## MGDG 36:5

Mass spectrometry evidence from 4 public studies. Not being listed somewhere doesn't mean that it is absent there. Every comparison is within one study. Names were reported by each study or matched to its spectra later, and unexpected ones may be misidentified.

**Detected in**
seedling (Arabidopsis thaliana) — 1 study
cultured cells (Chaetoceros tenuissimus) — 1 study
seed (Chenopodium album) — 1 study
seed (Chenopodium formosanum) — 1 study
seed (Chenopodium quinoa) — 1 study
leaf (Solanum lycopersicum) — 1 study
fruit pericarp (Solanum lycopersicum) — 1 study